== Metabolites annotated in human plasma by reversed-phase LC-MS in negative ion mode ==

Blood plasma was collected from young adults who were normoglycemic at enrolment, once at baseline and again six years later, when some had developed prediabetes or type 2 diabetes. Metabolites were extracted by methanol protein precipitation and profiled by untargeted reversed-phase UPLC coupled to quadrupole time-of-flight mass spectrometry, detecting negative ions. Annotations rest on accurate mass, isotope pattern and, where available, fragmentation matches to a metabolome database.

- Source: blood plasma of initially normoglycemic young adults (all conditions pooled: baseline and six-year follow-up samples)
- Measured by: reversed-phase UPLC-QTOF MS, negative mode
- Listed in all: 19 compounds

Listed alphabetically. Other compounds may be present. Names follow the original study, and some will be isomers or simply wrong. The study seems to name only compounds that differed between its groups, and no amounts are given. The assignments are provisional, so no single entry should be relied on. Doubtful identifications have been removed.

- 1-Methylguanosine
- Androsterone glucuronide
- Androsterone sulfate
- Capric acid
- Chenodeoxycholic acid
- Dehydroepiandrosterone sulfate
- gamma-Glu-Thr
- Glycochenodeoxycholic acid
- Glycocholic acid
- Glycodeoxycholic acid
- Lauric acid
- LPE 16:0
- LPE 18:1
- N2,N2-Dimethylguanosine
- Oleic acid
- Palmitic acid
- Phenol sulfate
- Tyrosine
- Uridine

Conjugated bile acids such as glycocholic, glycochenodeoxycholic and glycodeoxycholic acid appear next to the steroid conjugates DHEA sulfate and androsterone sulfate and glucuronide, which ionize well as anions. Modified nucleosides such as 1-methylguanosine and N2,N2-dimethylguanosine, which come from RNA turnover, are also annotated. Identifications are untargeted annotations, and some are supported by mass and isotope pattern alone.